# Lipids of subcutaneous leg adipose tissue from adult female Tianfu geese

Subcutaneous fat was taken from the upper leg, near the pelvis, of adult female Tianfu geese, a Chinese domestic meat breed. Lipids were extracted and profiled by untargeted reversed-phase liquid chromatography–mass spectrometry in negative-ion mode. This mode mainly detects free fatty acids, phospholipids and lysophospholipids. Triglycerides, the bulk of stored fat, ionize poorly as negative ions, so they do not feature here.

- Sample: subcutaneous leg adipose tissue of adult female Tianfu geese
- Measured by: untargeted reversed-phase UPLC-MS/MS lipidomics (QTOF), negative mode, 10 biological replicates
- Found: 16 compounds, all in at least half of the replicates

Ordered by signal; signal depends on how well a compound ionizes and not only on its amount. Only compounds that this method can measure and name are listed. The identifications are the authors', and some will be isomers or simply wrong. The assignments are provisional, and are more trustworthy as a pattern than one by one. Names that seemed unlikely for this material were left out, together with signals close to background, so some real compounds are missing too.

- Oleic acid
- PS 18:0_20:4
- Linoleic acid
- LPE 18:0
- PE P-18:0_22:6
- PE 16:0_18:2
- Taurine
- LPE 18:1
- Stearic acid
- LPI 18:0
- Palmitic acid
- PE P-18:0/22:4
- alpha-Linolenic acid
- 9,10-DiHOME
- PA 18:1_18:1
- Palmitoleic acid

Free oleic acid leads the list, well ahead of a phosphatidylserine carrying stearic and arachidonic acids and of free linoleic acid; the oleic acid lead matches the monounsaturated character of goose depot fat. A DHA-containing ethanolamine plasmalogen also appears. Because stored triglycerides are not captured in this ion mode, the ranking reflects free fatty acids and membrane lipids rather than the stored fat itself.